Cystine

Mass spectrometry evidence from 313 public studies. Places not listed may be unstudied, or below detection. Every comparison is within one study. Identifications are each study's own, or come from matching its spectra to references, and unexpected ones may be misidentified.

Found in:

• blood plasma (Homo sapiens)  34 studies
• blood serum (Homo sapiens)  29 studies
• blood serum (Mus musculus)  20 studies
• feces (Homo sapiens)  8 studies
• urine (Homo sapiens)  8 studies
• blood plasma (Mus musculus)  8 studies
• feces (Mus musculus)  5 studies
• kidney (Mus musculus)  5 studies
• cecal contents (Mus musculus)  3 studies
• liver (Mus musculus)  3 studies
• heart (Mus musculus)  3 studies
• blood serum (Rattus norvegicus)  3 studies
• blood serum (Sus scrofa)  3 studies
• bloodstream form (Trypanosoma brucei)  3 studies
• cultured cells (Chlamydomonas reinhardtii)  2 studies
• head (Drosophila melanogaster)  2 studies
• blood serum (Gallus gallus)  2 studies
• cecal contents (Gallus gallus)  2 studies
• HEK293 cells (Homo sapiens)  2 studies
• HepG2 cells (Homo sapiens)  2 studies
• A549 cells (Homo sapiens)  2 studies
• AGS cells (Homo sapiens)  2 studies
• synovial fluid (Homo sapiens)  2 studies
• sputum (Homo sapiens)  2 studies
• breast milk (Homo sapiens)  2 studies
• THP-1 cells (Homo sapiens)  2 studies
• intestinal contents (Larimichthys crocea)  2 studies
• bone marrow-derived dendritic cells (Mus musculus)  2 studies
• colon contents (Mus musculus)  2 studies
• colon (Mus musculus)  2 studies
• intestinal contents (Mus musculus)  2 studies
• brain (Mus musculus)  2 studies
• bone marrow-derived macrophages (Mus musculus)  2 studies
• cerebral cortex (Mus musculus)  2 studies
• liver (Oncorhynchus mykiss)  2 studies
• blood plasma (Rattus norvegicus)  2 studies
• cultured cells (Staphylococcus aureus)  2 studies
• immature Sertoli cells (Sus scrofa)  2 studies
• cultured cells (Acinetobacter baumannii)  1 study
• intestinal contents (Acrossocheilus fasciatus)  1 study
• salivary gland (Aedes aegypti)  1 study
• jejunal contents (Anas platyrhynchos)  1 study
• liver (Aquarana catesbeiana)  1 study
• seedling (Arabidopsis thaliana)  1 study
• aerial parts (Arabidopsis thaliana)  1 study
• fruiting body (Auricularia heimuer)  1 study
• taproot (Beta vulgaris)  1 study
• midgut (Bombyx mori)  1 study
• liver (Bos grunniens)  1 study
• liver (Bos taurus)  1 study
• feces (Bos taurus)  1 study
• mammary gland (Bos taurus)  1 study
• cultured cells (Candida glabrata)  1 study
• ovary (Canis lupus familiaris)  1 study
• ovary (Capra hircus)  1 study
• uterus (Capra hircus)  1 study
• antler tip mesenchyme (Cervus nippon)  1 study
• cultured cells (Chlorella)  1 study
• cultured cells (Chlorella sp.)  1 study
• intestine (Ctenopharyngodon idella)  1 study
• hindgut (Cyprinus carpio)  1 study
• hindgut (Cyprinus carpio with Aeromonas hydrophila)  1 study
• intestinal contents (Cyprinus carpio)  1 study
• whole body (Drosophila melanogaster)  1 study
• hemolymph (Drosophila melanogaster)  1 study
• liver (Eleutheronema tetradactylum)  1 study
• intestine (Eleutheronema tetradactylum)  1 study
• blood plasma (Equus caballus)  1 study
• feces (Felis catus)  1 study
• blood plasma (Gallus gallus)  1 study
• blood plasma (Gallus gallus with Mycoplasma synoviae)  1 study
• cecum (Gallus gallus)  1 study
• jejunal contents (Gallus gallus)  1 study
• feces (Gallus gallus)  1 study
• subcutaneous adipose tissue (Gallus gallus domesticus)  1 study
• trophozoites (Giardia duodenalis)  1 study
• trophozoites (Giardia duodenalis with Giardia lamblia virus)  1 study
• erythroblasts (Homo sapiens)  1 study
• liver (Homo sapiens)  1 study
• carotid atherosclerotic plaque (Homo sapiens)  1 study
• NCI-H28 cells (Homo sapiens)  1 study
• vaginal secretion (Homo sapiens)  1 study
• HCT116 cells (Homo sapiens)  1 study
• H1792 cells (Homo sapiens)  1 study
• colostrum (Homo sapiens)  1 study
• HK-2 cells (Homo sapiens)  1 study
• U2OS cells (Homo sapiens)  1 study
• dried blood spot (Homo sapiens)  1 study
• colon (Homo sapiens)  1 study
• THLE-2 cells (Homo sapiens)  1 study
• monocytes (Homo sapiens)  1 study
• skin fibroblasts (Homo sapiens)  1 study
• platelets (Homo sapiens)  1 study
• A549 cells (Homo sapiens with Alphainfluenzavirus influenzae)  1 study
• kidney (Homo sapiens)  1 study
• biliary organoids (Homo sapiens)  1 study
• SH-SY5Y cells (Homo sapiens)  1 study
• AGS cells (Homo sapiens with Helicobacter pylori)  1 study
• bronchial epithelial lining fluid (Homo sapiens)  1 study
• ciPTEC cells (Homo sapiens)  1 study
• skin (Homo sapiens)  1 study
• HEK293T cells (Homo sapiens)  1 study
• patient-derived xenograft tumor (Homo sapiens with Mus musculus)  1 study
• breast tumor (Homo sapiens)  1 study
• meconium (Homo sapiens)  1 study
• blood plasma (Homo sapiens with Trypanosoma brucei)  1 study
• MIA PaCa-2 cells (Homo sapiens)  1 study
• uterine fluid (Homo sapiens)  1 study
• SCC13 cells (Homo sapiens)  1 study
• semen (Homo sapiens)  1 study
• ciPTEC-14.4 cells (Homo sapiens)  1 study
• glioblastoma xenograft (Homo sapiens with Mus musculus)  1 study
• H9 embryonic stem cells (Homo sapiens)  1 study
• Jurkat cells (Homo sapiens)  1 study
• MOLT-16 cells (Homo sapiens)  1 study
• ascending aorta (Homo sapiens)  1 study
• pancreas (Homo sapiens)  1 study
• ISE6 cells (Ixodes scapularis with Anaplasma phagocytophilum)  1 study
• cultured cells (Klebsiella pneumoniae)  1 study
• anterior insular cortex (Macaca fascicularis)  1 study
• parietal cortex (Macaca fascicularis)  1 study
• primary visual cortex (Macaca fascicularis)  1 study
• hepatopancreas (Macrobrachium rosenbergii)  1 study
• seed (Medicago truncatula)  1 study
• intestinal contents (Micropterus salmoides)  1 study
• lung (Mus musculus)  1 study
• duodenal contents (Mus musculus)  1 study
• jejunal contents (Mus musculus)  1 study
• ileal contents (Mus musculus)  1 study
• lung (Mus musculus with Aspergillus fumigatus)  1 study
• femur (Mus musculus)  1 study
• heart left ventricle (Mus musculus)  1 study
• eosinophils (Mus musculus)  1 study
• hepatocellular carcinoma (Mus musculus)  1 study
• jejunum (Mus musculus)  1 study
• KPC cells (Mus musculus)  1 study
• liver tumor (Mus musculus)  1 study
• J2 macrophages (Mus musculus)  1 study
• J2 macrophages (Mus musculus with Cowpox virus)  1 study
• brown adipocytes (Mus musculus)  1 study
• intestinal contents (Mus musculus with Escherichia coli)  1 study
• visceral white adipose tissue (Mus musculus)  1 study
• prostate (Mus musculus)  1 study
• placenta (Mus musculus)  1 study
• fetal serum (Mus musculus)  1 study
• Th1 cells (Mus musculus)  1 study
• hematopoietic stem cells (Mus musculus)  1 study
• renal cortex (Mus musculus)  1 study
• renal medulla (Mus musculus)  1 study
• macrophages (Mus musculus)  1 study
• striatum (Mus musculus)  1 study
• quadriceps muscle (Mus musculus)  1 study
• bone marrow stromal cells (Mus musculus)  1 study
• bone marrow monocytes (Mus musculus)  1 study
• longissimus dorsi muscle (Oryctolagus cuniculus)  1 study
• abdominal aorta (Oryctolagus cuniculus)  1 study
• seed (Oryza sativa)  1 study
• grain (Oryza sativa)  1 study
• rhizome (Paris fargesii)  1 study
• rhizome (Paris forrestii)  1 study
• rhizome (Paris polyphylla var. yunnanensis)  1 study
• gill (Penaeus vannamei)  1 study
• cultured cells (Pseudomonas aeruginosa)  1 study
• colon (Rattus norvegicus)  1 study
• liver (Rattus norvegicus)  1 study
• feces (Rattus norvegicus)  1 study
• kidney (Rattus norvegicus)  1 study
• CTX TNA2 cells (Rattus norvegicus)  1 study
• NRK-49F cells (Rattus norvegicus)  1 study
• feces (Rhinolophus ferrumequinum)  1 study
• cultured cells (Salmonella enterica)  1 study
• midgut (Sesamia inferens)  1 study
• liver (Silurus meridionalis)  1 study
• intestinal contents (Siniperca chuatsi)  1 study
• ovary (Solanum lycopersicum)  1 study
• cultured cells (Streptococcus pneumoniae)  1 study
• cultured cells (Streptomyces virginiae)  1 study
• oocytes (Sus scrofa)  1 study
• blood plasma (Sus scrofa)  1 study
• cervix (Sus scrofa)  1 study
• endometrium (Sus scrofa)  1 study
• jejunum (Sus scrofa)  1 study
• placenta (Sus scrofa)  1 study
• liver (Sus scrofa)  1 study
• heart (Sus scrofa)  1 study
• jejunal contents (Sus scrofa)  1 study
• enrichment culture (microbial community)  1 study
• compost (microbial community with Agaricus bisporus)  1 study

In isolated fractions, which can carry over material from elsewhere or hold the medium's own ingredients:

• third-stage larva, culture medium (Anisakis pegreffii)  1 study
• cultured cells, culture medium (Aspergillus fumigatus)  1 study
• cultured cells, culture medium (Bacillus subtilis)  1 study
• duodenum, mucus (Camelus bactrianus)  1 study
• jejunum, mucus (Camelus bactrianus)  1 study
• ileum, mucus (Camelus bactrianus)  1 study
• cultured cells, culture medium (Enterococcus faecium)  1 study
• cultured cells, culture medium (Escherichia coli)  1 study
• blastocyst, culture medium (Homo sapiens)  1 study
• glioblastoma stem cells, culture medium (Homo sapiens)  1 study
• glioblastoma stem cells, culture medium (Homo sapiens with Rattus norvegicus)  1 study
• gastric cancer organoids, culture medium (Homo sapiens)  1 study
• HCE-T cells, culture medium (Homo sapiens)  1 study
• cultured cells, culture medium (Lacticaseibacillus rhamnosus)  1 study
• cultured cells, culture medium (Limosilactobacillus fermentum)  1 study
• MSIE cells, culture medium (Mus musculus)  1 study
• brain organoids, culture medium (Rattus norvegicus)  1 study
• cultured cells, culture medium (Trypanosoma congolense)  1 study
• culture medium (Trypanosoma congolense)  1 study
• seawater, dissolved fraction (microbial community)  1 study

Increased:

• ketogenic diet vs chow, at baseline (0 h), in blood serum of mice: 1.6-fold (n=5)
• anemia of chronic renal failure vs healthy controls, in blood serum of adults: 2.1-fold (n=20)
• Envigo (hyperparasitemia-susceptible) vs Jackson (resistant) vendor mice, in blood serum of 7-week-old female C57BL/6 mice: 1.7-fold (n=6)
• postnatal day 56 vs postnatal day 21, vehicle-treated, in mid-brain segment including basal ganglia of C57BL/6 mice: 2.3-fold (n=6)
• vip1-1 mutant vs wild type, both after 24 h growth, in Chlamydomonas reinhardtii cells: 6.4-fold (n=5)
• vip1-1 mutant vs wild type, both after 14-day nutrient starvation, in Chlamydomonas reinhardtii cells: 2.2-fold (n=5)
• high light vs normal light, wild type, in Chlamydomonas reinhardtii cells: 2.9-fold (n=4)
• high light vs normal light, vip1-1 mutant, in Chlamydomonas reinhardtii cells: 4.3-fold (n=4)
• 1 mM L-asparagine vs unsupplemented, both ASN2 deletion, in Candida glabrata cells cultured in DMEM for 3 h: 7.9-fold (n=6)
• confrontation culture with fungal pathogen vs KH13 grown alone, in mycelium of Streptomyces strain KH13 (Streptomyces virginiae) scraped from CPDA plates: 4.4-fold (n=3)
• pooled human serum (2 h) vs RPMI 1640 medium, strain AJ218, in cells of Klebsiella pneumoniae clinical isolate AJ218: 3.9-fold (n=6)
• IL-33 vs DMSO vehicle, in cultured mouse eosinophils: 3.1-fold (n=5)
• 0.2 µM DZNep (4 days) vs DMSO, in human erythroblasts differentiated in culture from cord blood CD34+ cells: 1.7-fold (n=3)
• infants vs their mothers, 3 months postpartum, in stool of human infants vs stool of postpartum mothers: 16-fold (n=41)
• inflammatory bowel disease vs healthy controls, in human feces: 2.8-fold (n=43)
• antibiotic treatment vs untreated, in feces of female C57BL/6J mice: 830-fold (n=8)
• myocardial ischemia-reperfusion (infarct border zone) vs sham, in left ventricular myocardium of male C57BL/6J mice: 2.6-fold (n=8)
• LPS-induced acute lung injury vs PBS, in lung tissue of mice: 2.4-fold (n=10)
• pollinated vs unpollinated, 4 days after anthesis, wild type, in ovaries of Solanum lycopersicum cv. Micro-Tom plants: 1.8-fold (n=6)
• 2 months old vs newborn, in ovaries of female Jining Gray goats: 4.6-fold (n=5)
• Hi-MYC vs wild type, both on control diet, in dorsolateral prostate lobes of 24-week-old FVB mice: 5.1-fold (n=6)
• Hi-MYC vs wild type, both on high-fat diet, in dorsolateral prostate lobes of 24-week-old FVB mice: 6.5-fold (n=6)
• men aged 45-54 vs men aged 26-30, in human semen: 2-fold (n=30)

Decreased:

• Newcastle disease virus infection (MOI 3, 24 h) vs mock, in human A549 lung carcinoma cells: 1.7-fold (n=5)
• fatal vs asymptomatic COVID-19, in serum of adult COVID-19 patients without major comorbidities: 1.9-fold (n=16)
• IFN-γ (overnight) vs unstimulated, in bone marrow-derived macrophages from male C57BL/6 mice, differentiated with L929-conditioned medium: 1.5-fold (n=4)
• 14-day nutrient starvation vs 24 h growth, vip1-1 mutant, in Chlamydomonas reinhardtii cells: 1.9-fold (n=5)
• ASN2 deletion vs wild type, in Candida glabrata cells cultured in DMEM for 3 h: 13-fold (n=6)
• Sphingomonas paucimobilis-conditioned vs uninoculated LB medium, in LB broth culture supernatant for Sphingomonas paucimobilis: 1.8-fold (n=3)
• human serum vs RPMI medium, in Staphylococcus aureus strain BPH2819 cells: 3.5-fold (n=6)
• human serum vs RPMI medium, in Staphylococcus aureus strain BPH2900 cells: 15-fold (n=6)
• human serum vs RPMI medium, in Staphylococcus aureus strain BPH2947 cells: 6.4-fold (n=6)
• strain KPC2 vs strain AJ218, both in RPMI 1640 medium, in cells of Klebsiella pneumoniae clinical isolate KPC2 vs cells of Klebsiella pneumoniae clinical isolate AJ218: 2.6-fold (n=6)
• spxB mutant vs wild type, in Streptococcus pneumoniae D39 cells grown in chemically defined medium: quantified only in WT untreated (n=6)
• spxB lctO double mutant vs wild type, in Streptococcus pneumoniae D39 cells grown in chemically defined medium: quantified only in WT untreated (n=6)
• low-virulent vs high-virulent clinical strains, in cells of clinical Acinetobacter baumannii isolates grown in LB medium to OD600 1.0: 2.5-fold (n=10)
• PVC vs corn straw as sole carbon source, in bacterial pellets of a PVC-degrading consortium enriched from plateau pika gut microbiota: 4.5-fold (n=6)
• unilateral ureteral obstruction (14 days) vs sham, proximal tubule Insig1 knockout, in left kidneys of male C57BL/6J mice: 17-fold (n=5)
• PDAC tumor vs non-tumor pancreatic tissue, in pancreatic tissue from patients with pancreatic ductal adenocarcinoma: 3-fold (n=33)
• BCR knockout vs wild type, both with oligomycin (1 µM overnight), in human Ramos Burkitt lymphoma cells: 7.6-fold (n=4)
• 14 vs 10 days after flowering, cultivar 9311, in developing grains of field-grown Oryza sativa: 2.6-fold (n=4)
• 42 vs 28 days after flowering, cultivar Nipponbare, in developing grains of field-grown Oryza sativa: 1.8-fold (n=4)
• 28 vs 14 days after flowering, cultivar Nongken 58, in developing grains of field-grown Oryza sativa: 2.6-fold (n=4)
• 28 vs 14 days after flowering, cultivar Qingfengai, in developing grains of field-grown Oryza sativa: 2.2-fold (n=4)
• acute wound edge day 1 vs unwounded skin, in skin biopsies from the lower leg of older human adults: 5.4-fold (n=13)
• acute wound edge day 7 vs unwounded skin, in skin biopsies from the lower leg of older human adults: 3.4-fold (n=13)
• chronic venous ulcer edge vs unwounded skin, in skin biopsies from the lower leg of older human adults: 1.8-fold (n=9)
• 120 d storage at 5 °C vs at harvest, in taproots of greenhouse-grown sugarbeet (Beta vulgaris) plants: 5.5-fold (n=6)
• 19 °C vs 13 °C culture for 24 h, in excretory-secretory products released into PBS by Anisakis pegreffii third-stage larvae: 1.8-fold (n=3)
• 25 °C vs 13 °C culture for 24 h, in excretory-secretory products released into PBS by Anisakis pegreffii third-stage larvae: 2.4-fold (n=3)

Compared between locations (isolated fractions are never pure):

• colonic vs duodenal contents, control mice, in Mus musculus: 1.8-fold lower (n=6)